**Glucosinolates in homogenates of Arabidopsis thaliana seedlings lacking the ER-body β-glucosidases BGLU23 and BGLU21, compared with wild type before incubation**

Arabidopsis seedlings carry ER bodies, ER-derived organelles packed with the β-glucosidase BGLU23 (PYK10) and its less abundant homologue BGLU21. Glucosinolates are sulfur-containing defence compounds that yield toxic products when a glucosidase removes their glucose. Aerial parts of 7-day-old wild-type (Col-0) and bglu23-1 bglu21-1 double-mutant seedlings were ground in liquid nitrogen and extracted straight away, without the 30-minute incubation used elsewhere in the study. The comparison covers glucosinolates that this study identified as substrates of these enzymes. Glucosinolate breakdown had been attributed to the myrosinases, and BGLU23 was known mainly for hydrolysing the coumarin glucoside scopolin.

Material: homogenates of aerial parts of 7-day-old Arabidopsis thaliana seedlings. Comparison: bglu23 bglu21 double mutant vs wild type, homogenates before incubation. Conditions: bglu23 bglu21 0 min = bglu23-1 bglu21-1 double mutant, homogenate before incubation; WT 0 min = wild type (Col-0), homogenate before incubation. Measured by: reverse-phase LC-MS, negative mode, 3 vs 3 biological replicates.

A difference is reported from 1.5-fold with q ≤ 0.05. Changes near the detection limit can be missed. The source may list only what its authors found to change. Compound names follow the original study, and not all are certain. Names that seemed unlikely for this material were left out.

Of 12 compounds tested, 6 were higher and none lower in “bglu23 bglu21 0 min” than in “WT 0 min”.

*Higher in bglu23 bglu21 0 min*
5-Benzoyloxypentyl glucosinolate; 4.4x, 3/3 agree, q=0.007
Glucolesquerellin; 4.1x, 3/3 agree, q=0.02
7-Methylthioheptyl glucosinolate; 3.4x, 3/3 agree, q=0.007
4-Benzoyloxybutyl glucosinolate; 3.3x, 3/3 agree, q=0.007
8-Methylthiooctyl glucosinolate; 2.8x, 3/3 agree, q=0.03
Glucobrassicin; 2.1x, 3/3 agree, q=0.03

The compounds that are higher in the mutant cover several chain types: long-chain methylthioalkyl (7- and 8-methylthioheptyl and -octyl, glucolesquerellin), benzoyloxyalkyl, and the indole glucobrassicin. BGLU23 is thought to be kept apart from its substrates in intact cells, so part of the difference may come from hydrolysis in wild-type tissue during grinding and extraction and not from levels in living seedlings. The compounds were chosen because wild-type homogenates break them down in a BGLU-dependent way, so they are not a survey of all glucosinolates.